## Plasma metabolites in Parkinson's disease versus healthy controls, positive-ion LC-MS

Parkinson's disease involves loss of dopamine-producing neurons and is usually treated with levodopa, a dopamine precursor. Fasting plasma came from patients at a neurology clinic, with or without probable REM sleep behavior disorder, and from healthy controls recruited during the same period. Metabolites were profiled by reverse-phase LC-MS in positive ion mode and identified by database matching.

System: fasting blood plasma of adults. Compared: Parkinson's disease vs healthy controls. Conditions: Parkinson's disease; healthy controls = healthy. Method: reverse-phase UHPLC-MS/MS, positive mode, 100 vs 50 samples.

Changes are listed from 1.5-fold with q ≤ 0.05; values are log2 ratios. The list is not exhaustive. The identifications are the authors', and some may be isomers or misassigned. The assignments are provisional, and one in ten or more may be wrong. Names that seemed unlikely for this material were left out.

Of 108 compounds compared, 5 were higher and 1 lower in “Parkinson's disease” than in “healthy controls”.

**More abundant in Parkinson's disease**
  Dopamine 3-O-sulfate: +5.1, 90/100 agree
  Hippuric acid: +1.1, 80/100 agree
  Phenylacetylglutamine: +1.0, 87/100 agree
  N-Acetyltyrosine: +0.8, 71/100 agree
  N1-Acetylspermidine: +0.8, 82/100 agree

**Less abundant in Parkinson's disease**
  PC 14:0_16:0: -0.9, 77/100 agree

Dopamine 3-O-sulfate, up 35-fold, is a major circulating metabolite of levodopa. Its rise almost certainly reflects treatment rather than the disease process itself. Hippuric acid and phenylacetylglutamine, higher in patients, are gut-microbial co-metabolites of dietary aromatic compounds and phenylalanine.